Title: Liver metabolites of the Chinese grass lizard Takydromus septentrionalis after cold versus warm acclimation

Adult Takydromus septentrionalis, a widespread temperate lacertid lizard, were caught in Zhejiang, China, and kept in the laboratory for over 40 days either in a 16 °C room with 6 h of daily basking-lamp heat or in a 26 °C room with 10 h of lamp heat. Their livers were then profiled for small polar metabolites by gas chromatography time-of-flight mass spectrometry after chemical derivatization. The experiment asks how much temperate lizards adjust their metabolism to the temperature they live at, which the climate variability hypothesis predicts should exceed that of tropical relatives.

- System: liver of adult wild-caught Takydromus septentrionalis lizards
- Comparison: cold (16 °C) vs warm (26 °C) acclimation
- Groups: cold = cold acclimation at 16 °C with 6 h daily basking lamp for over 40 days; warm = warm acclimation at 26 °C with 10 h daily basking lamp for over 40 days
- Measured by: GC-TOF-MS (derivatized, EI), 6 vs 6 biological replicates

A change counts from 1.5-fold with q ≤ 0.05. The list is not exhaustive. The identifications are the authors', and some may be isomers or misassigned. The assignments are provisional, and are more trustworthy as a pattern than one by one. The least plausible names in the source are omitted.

Of 72 compounds tested, 1 was higher and none lower in “cold” than in “warm”.

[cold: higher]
- 1,5-Anhydroglucitol	2.9×, 6/6 agree

Among the liver metabolites measured, 1,5-anhydroglucitol, a glucose analogue usually taken up from food, stood out, at about threefold higher in cold-acclimated animals. Because the cold regime also gave shorter daily basking, differences in activity and feeding may contribute as well as temperature itself.